# Lipophilic metabolites and bile acids in serum of tumour-bearing mice on a control diet (Mus musculus)

Serum came from male C57 mice carrying pancreatic ductal adenocarcinoma and fed a control diet, as the reference group for a low-protein diet intervention. Less polar metabolites, including bile acids, free fatty acids and acylcarnitines, were measured with a targeted reversed-phase LC-MS/MS panel.

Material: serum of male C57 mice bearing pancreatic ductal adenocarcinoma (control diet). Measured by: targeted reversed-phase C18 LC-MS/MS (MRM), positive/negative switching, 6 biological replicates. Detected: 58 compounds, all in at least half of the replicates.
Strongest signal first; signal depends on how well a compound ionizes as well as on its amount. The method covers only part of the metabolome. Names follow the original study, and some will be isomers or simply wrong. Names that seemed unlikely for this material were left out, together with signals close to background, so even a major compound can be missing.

| Metabolite | Seen in |
| --- | --- |
| Taurocholic acid | 6/6 |
| Palmitic acid | 6/6 |
| Tauro-alpha-muricholic acid | 6/6 |
| Tauro-omega-muricholic acid | 6/6 |
| Tauro-beta-muricholic acid | 6/6 |
| Myristic acid | 6/6 |
| Oleic acid | 6/6 |
| Palmitoleic acid | 6/6 |
| Cholesterol sulfate | 6/6 |
| Linoleic acid | 6/6 |
| Serotonin | 6/6 |
| Arachidonic acid | 6/6 |
| Taurohyodeoxycholic acid | 6/6 |
| 2-Hydroxy-3-methylbutyric acid | 6/6 |
| CAR 18:2 | 6/6 |
| FA 22:5 | 4/6 |
| Docosahexaenoic acid | 6/6 |
| Corticosterone | 6/6 |
| 5'-Methylthioadenosine | 6/6 |
| MG 18:1 | 6/6 |
| gamma-Linolenic acid | 6/6 |
| alpha-Linolenic acid | 6/6 |
| Taurochenodeoxycholic acid | 6/6 |
| CAR 18:1 | 6/6 |
| omega-Muricholic acid | 4/6 |
| beta-Muricholic acid | 4/6 |
| CAR 14:0 | 6/6 |
| Taurodeoxycholic acid | 6/6 |
| EPA | 3/6 |
| CAR 18:0 | 6/6 |
| Indolelactic acid | 6/6 |
| Lauric acid | 5/6 |
| 7-Ketolithocholic acid | 3/6 |
| Cholic acid | 6/6 |
| Heptadecanoic acid | 6/6 |
| Palmitoylethanolamide | 6/6 |
| FA 20:1 | 5/6 |
| Dihomo-gamma-linolenic acid | 5/6 |
| Pentadecanoic acid | 4/6 |
| FA 20:3 | 4/6 |
| gamma-Glu-Phe | 6/6 |
| Phenylacetylglycine | 6/6 |
| Chenodeoxycholic acid | 6/6 |
| Hydroxyphenyllactic acid | 6/6 |
| Hyodeoxycholic acid | 6/6 |
| Deoxycholic acid | 6/6 |
| CAR 10:0 | 6/6 |
| p-Cresol sulfate | 3/6 |
| Ursodeoxycholic acid | 4/6 |
| Hippuric acid | 6/6 |
| CAR 4:0 | 6/6 |
| Xanthurenic acid | 6/6 |
| Azelaic acid | 3/6 |
| Phenyllactic acid | 3/6 |
| CAR 8:0 | 6/6 |
| Biotin | 4/6 |
| CAR 5:0 | 6/6 |
| Kynurenic acid | 3/6 |

Taurine-conjugated bile acids dominate the signal. Among them are the muricholic acids, which are characteristic of mice, whose livers make them and conjugate bile acids mainly with taurine. Long-chain fatty acids such as palmitic, myristic and oleic acid are next in abundance, and palmitic acid ranks second overall. Compounds ionise with very different efficiency, so signal rank is not concentration rank.